## Lipid species in mouse liver by positive-ion reverse-phase LC-MS/MS

Livers from wild-type mice on standard chow were extracted with methanol and MTBE. The lipids were separated by reverse-phase UPLC and identified by tandem mass spectrometry in positive-ion mode on an Orbitrap instrument. The samples were collected to develop software that annotates lipid species automatically. Positive-ion mode detects choline phospholipids, sphingomyelins and neutral lipids such as triacylglycerols and diacylglycerols. Some species are reported only by their summed carbon number and double bonds, because their individual chains could not be resolved.

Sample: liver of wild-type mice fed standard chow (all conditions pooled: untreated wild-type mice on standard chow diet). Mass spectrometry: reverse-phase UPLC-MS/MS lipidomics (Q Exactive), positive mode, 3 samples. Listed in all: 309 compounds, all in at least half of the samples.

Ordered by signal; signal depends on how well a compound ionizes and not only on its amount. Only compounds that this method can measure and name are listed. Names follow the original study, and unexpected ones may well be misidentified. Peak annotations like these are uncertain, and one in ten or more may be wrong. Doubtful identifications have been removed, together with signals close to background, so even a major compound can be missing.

- PC 36:2
- PC 34:2
- PC 18:0_20:4
- PC 36:4
- PC 16:0_22:6
- PC 36:3
- PC 34:1
- PC 18:1_20:4
- PC 18:0_22:6
- PC 38:5
- TG 16:1_18:1_18:2
- PE 18:0_20:4
- PE 16:0_22:6
- PC 18:1_22:6
- TG 16:0_18:1_20:3
- PC 16:0_16:0
- PC 34:3
- TG 16:0_18:1_20:2
- PE 16:0_20:4
- PC 36:1
- TG 18:1_18:1_18:3
- PE 18:1_20:4
- PC 18:0_20:3
- SM with a 24:1 acyl chain
- PE 18:0_22:6
- TG 16:0_18:2_20:1
- PE 18:1_22:6
- PC 32:1
- PE 16:0_18:2
- PE 18:0_18:2
- PC 36:5
- SM with a 16:0 acyl chain
- TG 18:1_18:1_20:3
- TG 16:1_18:1_20:3
- PC 40:5
- TG 18:0_18:2_18:3
- TG 16:1_18:1_22:6
- PC 35:2
- SM with a 22:0 acyl chain
- TG 18:2_18:2_22:5
- SM with a 24:0 acyl chain
- PE 18:1_18:2
- TG 18:0_18:1_20:4
- TG 16:0_18:1_20:1
- PC 20:4_20:4
- PI 18:0_20:4
- PC 37:4
- SM with a 23:0 acyl chain
- TG 18:1_18:2_20:2
- PC 38:2
- LPC 18:0
- LPC 16:0
- PC 34:0
- TG 18:0_18:2_20:4
- PS 18:0_20:4
- TG 16:0_18:3_20:3
- SM with a 18:0 acyl chain
- TG 16:0_20:3_20:4
- TG 18:1_18:2_20:1
- TG 18:0_18:2_20:3
- TG 16:1_16:1_18:1
- PC 35:1
- TG 16:0_20:3_20:3
- PC 39:6
- TG 16:0_18:1_20:5
- TG 18:1_18:1_20:2
- DG 16:0_18:2
- PE 16:0_18:1
- DG 18:1_18:2
- TG 18:2_18:2_20:3
- PC 37:2
- SM with a 24:2 acyl chain
- PE 16:0_22:5
- TG 16:0_20:4_20:4
- TG 18:1_18:1_22:4
- PC 33:1
- TG 16:1_18:1_22:5
- TG 18:0_18:2_20:2
- Cer with a 24:1 acyl chain
- TG 18:0_18:1_20:3
- PS 18:0_22:6
- TG 18:2_18:2_20:2
- TG 16:1_16:1_18:2
- PC P-38:4
- PC P-34:0
- PE P-16:0/20:4
- DG 18:1_18:1
- TG 18:1_20:1_20:4
- TG 18:0_18:1_22:6
- LPC 20:4
- TG 18:2_18:2_22:4
- TG 16:1_18:2_20:4
- PC 37:3
- PE 18:1_18:1
- TG 16:1_18:2_22:5
- PC 32:2
- LPC 18:2
- PE 18:0_20:3
- PC 39:4
- TG 18:2_18:2_18:3
- SM with a 20:0 acyl chain
- DG 16:0_18:1
- PC P-36:3
- PC 35:3
- DG 18:2_18:2
- TG 16:0_16:2_18:2
- PC 42:10
- PE 40:5
- PE 36:5
- LPC 18:1
- TG 16:0_16:1_18:3
- DG 16:0_20:4
- TG 18:0_18:2_22:4
- TG 18:1_18:3_22:6
- TG 18:0_18:2_22:6
- PC 40:4
- DG 18:0_20:4
- Cer with a 24:0 acyl chain
- TG 16:0_20:3_22:5
- TG 16:1_17:1_18:1
- TG 16:0_20:1_20:3
- SM with a 23:1 acyl chain
- TG 16:1_18:2_18:3
- SM with a 22:1 acyl chain
- PC 39:5
- PC 37:5
- PE 36:1
- DG 16:0_22:6
- TG 18:0_18:1_20:2
- TG 16:0_20:3_22:4
- TG 18:0_18:1_22:4
- PC 42:8
- PI 36:4
- TG 16:0_18:3_20:4
- PC 33:0
- TG 18:2_20:4_20:4
- PC 30:0
- TG 16:0_18:2_18:4
- TG 18:1_18:2_18:4
- Cer with a 23:0 acyl chain
- TG 18:1_18:1_22:3
- TG 16:1_17:0_18:2
- PC 42:7
- PC 34:4
- TG 16:1_18:1_20:5
- LPC 22:6
- PC 31:0
- DG 18:0_18:2
- TG 16:1_17:0_18:1
- Cer with a 22:0 acyl chain
- PE 34:3
- TG 16:0_18:3_22:6
- TG 16:1_17:1_18:2
- TG 16:0_20:2_22:4
- TG 18:0_18:0_18:1
- TG 16:0_18:1_20:0
- TG 16:0_18:0_20:1
- DG 18:1_22:6
- DG 18:1_20:4
- Cer with a 16:0 acyl chain
- SM with a 21:0 acyl chain
- TG 16:0_20:4_22:6
- PI 38:5
- DG 16:1_18:2
- TG 18:1_20:1_22:6
- PC P-36:4
- PE 37:4
- PC 38:1
- TG 18:0_20:4_22:6
- Cer with a 24:2 acyl chain
- TG 18:2_20:1_22:6
- PC 41:6
- TG 18:1_18:3_18:3
- SM with a 25:0 acyl chain
- DG 18:2_22:6
- PC 36:0
- PC P-38:3
- TG 14:0_18:1_22:6
- TG 18:1_20:3_22:4
- TG 18:1_20:2_22:4
- PE P-18:0/22:6
- TG 18:1_18:2_20:0
- TG 18:0_18:2_20:1
- PE 39:6
- TG 15:0_16:1_18:2
- TG 17:0_18:2_20:4
- TG 16:1_16:1_16:1
- TG 18:2_20:4_22:6
- PC 39:7
- TG 14:0_18:2_22:6
- TG 16:0_18:3_18:3
- PC 37:1
- PI 38:3
- TG 16:1_18:1_18:4
- TG 18:1_20:2_22:6
- TG 16:1_16:1_20:4
- PS 36:4
- LPE 18:0
- TG 14:0_18:2_20:4
- TG 16:0_16:1_20:5
- TG 18:2_18:2_19:0
- TG 14:1_16:0_18:2
- TG 18:1_20:1_20:3
- SM with a 15:0 acyl chain
- TG 18:1_20:3_22:6
- TG 16:0_16:1_17:0
- DG 18:2_20:4
- PE P-16:0/22:5
- PC 36:6
- TG 14:0_18:2_18:3
- TG 15:0_16:1_16:1
- PC P-36:2
- PS 38:6
- TG 17:1_18:1_20:4
- TG 18:1_20:1_22:5
- PC P-38:5
- PC P-32:0
- PC 42:6
- TG 18:2_20:3_22:5
- TG 17:0_18:1_20:4
- LPE 16:0
- PE 32:1
- TG 18:1_20:4_22:5
- TG 18:2_20:3_22:6
- SM with a 25:1 acyl chain
- DG 18:0_22:6
- TG 18:2_18:3_18:3
- PE 42:7
- TG 18:2_18:3_22:6
- PC 41:7
- TG 17:0_18:1_22:4
- PE P-18:0/22:4
- LPC 20:3
- DG 18:2_18:3
- LPE 20:4
- PC P-40:5
- PC 40:3
- SM with a 17:0 acyl chain
- TG 18:0_18:1_20:1
- Cer with a 18:0 acyl chain
- TG 14:0_15:0_18:1
- TG 17:1_18:1_20:3
- TG 17:0_18:2_22:4
- PC 39:3
- PE P-18:1/22:6
- TG 14:1_16:0_16:0
- TG 17:0_18:2_20:3
- DG 14:0_18:2
- DG 18:0_18:1
- TG 14:0_15:0_16:1
- PE P-18:1/22:4
- PE 37:6
- PE 33:1
- PI 36:2
- Cer with a 25:0 acyl chain
- SM with a 16:1 acyl chain
- LPE 18:1
- PS 40:5
- DG 18:1_20:2
- PE 37:5
- PE 42:8
- PC 42:4
- PC 42:5
- PG 34:1
- TG 17:0_18:1_22:5
- LPC 17:0
- PS 38:3
- TG 16:0_18:1_22:1
- Cer with a 23:1 acyl chain
- PE P-16:0/18:2
- PS 36:1
- Cer with a 20:0 acyl chain
- DG 18:0_18:0
- TG 15:0_16:0_18:0
- SM with a 18:1 acyl chain
- TG 17:0_18:1_20:2
- PE P-16:0/18:1
- PE P-18:0/18:2
- TG 14:1_16:0_16:1
- PI 36:3
- TG 18:1_18:1_20:0
- PS 36:2
- PS 40:4
- DG 16:0_16:1
- TG 18:1_18:1_22:1
- TG 16:0_20:1_20:1
- PE 32:0
- TG 12:0_16:0_18:1
- TG 17:0_18:0_18:1
- PE 39:7
- LPC 16:1
- TG 18:1_20:1_20:1
- PI 37:4
- LPE 22:6
- PI 34:2
- Cer with a 22:1 acyl chain
- TG 12:0_16:0_18:2
- TG 12:0_18:2_18:2
- TG 14:0_14:0_18:2
- TG 18:1_18:2_24:1
- TG 18:1_18:1_24:0
- DG 18:1_22:4
- TG 18:1_20:1_20:2
- TG 18:2_20:1_20:1
- PE 35:3
- TG 18:0_18:1_22:3
- DG 38:2
- PI 40:6
- PE 38:8

Phosphatidylcholines give the strongest signals, led by species with 34 to 36 carbons and two to four double bonds, along with arachidonate- and DHA-containing PCs. Triacylglycerols form the largest number of distinct species, and the most intense of them are built mainly from 16:0, 16:1, 18:1 and 18:2 chains. Response differs greatly between lipid classes in positive-ion mode, so PC and TG intensities should not be read as relative amounts.